Title: Testosterone

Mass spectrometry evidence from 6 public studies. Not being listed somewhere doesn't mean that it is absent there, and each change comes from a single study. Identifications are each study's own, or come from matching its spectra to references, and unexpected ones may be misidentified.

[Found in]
- blood plasma (Homo sapiens)  3 studies
- blood serum (Homo sapiens)  2 studies
- testis (Mus musculus)  1 study